**Lys-Lys**

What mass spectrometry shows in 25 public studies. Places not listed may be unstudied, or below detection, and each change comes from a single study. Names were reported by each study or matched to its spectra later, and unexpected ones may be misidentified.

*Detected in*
• feces (Homo sapiens) — 4 studies
• intestinal contents (Larimichthys crocea) — 2 studies
• liver (Mus musculus) — 2 studies
• feces (Mus musculus) — 2 studies
• whole body (Anopheles coluzzii with Plasmodium falciparum) — 1 study
• cecal contents (Gallus gallus) — 1 study
• jejunal contents (Gallus gallus) — 1 study
• AGS cells (Homo sapiens) — 1 study
• MPC-5 cells (Mus musculus) — 1 study
• intestine (Mus musculus) — 1 study
• intestinal contents (Mus musculus) — 1 study
• intestinal contents (Mus musculus with Escherichia coli) — 1 study
• gill (Penaeus vannamei) — 1 study
• intestine (Seriola dumerili) — 1 study
• midgut (Sesamia inferens) — 1 study
• liver (Silurus meridionalis) — 1 study

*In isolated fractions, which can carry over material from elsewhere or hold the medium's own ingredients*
• cultured cells, culture medium (Saccharomyces cerevisiae) — 2 studies
• cultured cells, culture medium (Enterococcus faecium) — 1 study
• cultured cells, culture medium (Pseudarthrobacter oxydans) — 1 study
• cultured cells, culture medium (Saccharomyces cerevisiae with Weissella confusa) — 1 study
• cultured cells, culture medium (Weissella confusa) — 1 study

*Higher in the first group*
• DSS-induced colitis vs healthy, in feces of mice: 4.5× (n=9)